**FA 16:1;DC**

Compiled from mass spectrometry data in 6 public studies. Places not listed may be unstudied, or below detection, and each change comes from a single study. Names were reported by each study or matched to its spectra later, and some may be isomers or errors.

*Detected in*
- blood plasma (Homo sapiens) | 4 studies
- liver (Mus musculus) | 1 study
- cecal content (Rattus norvegicus) | 1 study
- blood serum (Rattus norvegicus) | 1 study

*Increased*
- transplant recipients without GVHD (day 90) vs healthy sibling donors, in human EDTA blood plasma from adults in HLA-identical sibling stem cell transplant pairs: 1.7-fold (n=30)